## LPE 20:2

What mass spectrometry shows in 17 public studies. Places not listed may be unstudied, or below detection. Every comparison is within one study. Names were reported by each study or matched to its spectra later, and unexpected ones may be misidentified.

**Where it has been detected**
• uterus (Capra hircus) — 1 study
• HCCLM3 cells (Homo sapiens) — 1 study
• HEK293T cells (Homo sapiens) — 1 study
• heart left ventricle (Homo sapiens) — 1 study
• HEK293 cells (Homo sapiens) — 1 study
• blood serum (Homo sapiens) — 1 study
• breast milk (Homo sapiens) — 1 study
• breast cancer cell lines (Homo sapiens) — 1 study
• colon (Macaca fascicularis) — 1 study
• intestinal contents (Micropterus salmoides) — 1 study
• tumor-associated macrophages (Mus musculus) — 1 study
• heart (Mus musculus) — 1 study
• blood serum (Mus musculus) — 1 study
• blood plasma (Mus musculus) — 1 study
• ovary (Mytilus edulis) — 1 study
• testis (Mytilus edulis) — 1 study
• blubber (Tursiops truncatus) — 1 study

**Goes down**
• serum of Sprague-Dawley rats | podophyllotoxin (20 mg/kg/day) vs control | 2.9× (n=7)